# Phaeodactylum tricornutum polar metabolites after 96 h at raised salinity (HILIC LC-MS)

Late-exponential cultures of the diatom Phaeodactylum tricornutum were shifted from 35 to 60 PSU salinity by adding NaCl-enriched artificial seawater, while controls received normal-salinity medium. Cells were harvested 96 h later, and polar intracellular metabolites were profiled by hydrophilic-interaction liquid chromatography–mass spectrometry. This longer exposure shows how the cells have adjusted to sustained hyperosmotic conditions.

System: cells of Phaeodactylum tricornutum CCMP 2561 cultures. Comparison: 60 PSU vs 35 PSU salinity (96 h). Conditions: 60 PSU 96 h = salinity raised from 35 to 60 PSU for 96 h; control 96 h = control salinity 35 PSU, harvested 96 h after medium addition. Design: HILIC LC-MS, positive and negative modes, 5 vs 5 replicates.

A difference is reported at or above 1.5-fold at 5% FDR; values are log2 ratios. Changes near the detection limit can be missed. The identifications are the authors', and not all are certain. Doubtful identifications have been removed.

Of 9 compounds tested, 8 were higher and none lower in “60 PSU 96 h” than in “control 96 h”.

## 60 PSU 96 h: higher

| Name | Log2 ratio | Consistent replicates | q |
| --- | --- | --- | --- |
| Ectoine | +2.9 | 5/5 | 1e-08 |
| Proline | +2.3 | 5/5 | 1e-08 |
| N-gamma-Acetyldiaminobutyric acid | +2.3 | 5/5 | 0.0002 |
| Pipecolic acid | +1.5 | 5/5 | 4e-06 |
| CAR 3:0 | +1.2 | 5/5 | 0.0002 |
| CAR 4:0 | +0.9 | 5/5 | 2e-05 |
| Tyrosine | +0.6 | 5/5 | 0.003 |
| Phenylalanine | +0.6 | 5/5 | 0.0007 |

Ectoine, proline and the ectoine precursor N-gamma-acetyldiaminobutyrate are among the largest increases, with pipecolic acid next. The short-chain acylcarnitines propionylcarnitine and butyrylcarnitine also rise. Tyrosine and phenylalanine increase only modestly.